Glu-Gly

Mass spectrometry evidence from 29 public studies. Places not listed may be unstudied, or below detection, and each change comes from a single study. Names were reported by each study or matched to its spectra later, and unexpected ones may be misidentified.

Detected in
- feces (Homo sapiens) — 3 studies
- blood serum (Mus musculus) — 3 studies
- feces (Mus musculus) — 3 studies
- salivary gland (Aedes aegypti) — 1 study
- hemolymph (Apis mellifera) — 1 study
- liver (Aquarana catesbeiana) — 1 study
- cecal contents (Gallus gallus) — 1 study
- cecum (Gallus gallus) — 1 study
- colorectal tumor (Homo sapiens) — 1 study
- stomach (Homo sapiens) — 1 study
- colon (Homo sapiens) — 1 study
- saliva (Homo sapiens) — 1 study
- A2780/DDP cells (Homo sapiens) — 1 study
- oral squamous cell carcinoma (Mus musculus) — 1 study
- hepatocellular carcinoma (Mus musculus) — 1 study
- colon (Mus musculus) — 1 study
- intestinal contents (Mus musculus) — 1 study
- feces (Mus musculus with Saccharomyces boulardii) — 1 study
- longissimus dorsi muscle (Oryctolagus cuniculus) — 1 study
- intestinal contents (Siniperca chuatsi) — 1 study
- feces (Trachemys scripta elegans) — 1 study

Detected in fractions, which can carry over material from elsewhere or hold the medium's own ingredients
- cultured cells, culture medium (Enterococcus faecium) — 1 study
- cultured cells, culture medium (Lacticaseibacillus rhamnosus) — 1 study
- synthetic bacterial community culture, culture medium (microbial community) — 1 study

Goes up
- hyperinsulinaemic androgen excess vs healthy, in blood serum of adolescent girls: 1.7-fold (n=12)

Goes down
- cisplatin (10 µM, 24 h) vs control, in cisplatin-resistant human A2780/DDP ovarian cancer cells: 2.7-fold (n=3)